# PG 18:1_20:4

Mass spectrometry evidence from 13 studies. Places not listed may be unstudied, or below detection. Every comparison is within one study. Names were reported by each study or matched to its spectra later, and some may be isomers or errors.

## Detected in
  liver (Mus musculus) — 3 studies
  breast cancer xenograft (Homo sapiens with Mus musculus) — 1 study
  breast cancer xenograft (Homo sapiens with Mus musculus with Gallus gallus) — 1 study
  colon (Macaca fascicularis) — 1 study
  heart (Mus musculus) — 1 study
  skin wound (Mus musculus) — 1 study
  skin (Mus musculus) — 1 study
  colon (Mus musculus) — 1 study
  blood serum (Mus musculus) — 1 study
  blubber (Tursiops truncatus) — 1 study

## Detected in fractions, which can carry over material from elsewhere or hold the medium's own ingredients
  brain, synaptic junctions (Mus musculus) — 1 study

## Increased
  day 9 vs day 2 on chick CAM, fresh fragments — human primary triple-negative breast cancer patient-derived xenograft tumour tissue — 5× (n=3)
  pre-IBD (high-fat diet plus antibiotics) vs healthy control — colon tissue of mice — 1.8× (n=6)

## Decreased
  chick CAM engraftment vs ex vivo slice culture, day 9 — human primary triple-negative breast cancer patient-derived xenograft tumour tissue — 1.8× (n=3)
  TOFA (8 h) vs DMSO — SV40 large T-immortalized mouse embryonic fibroblasts — 2.5× (n=3)
  TOFA plus erastin vs erastin alone (8 h) — SV40 large T-immortalized mouse embryonic fibroblasts — 2.5× (n=3)
  Rhein hydrogel vs vehicle — biofilm-infected diabetic skin wound tissue of C57BL/6J mice — 2.4× (n=3)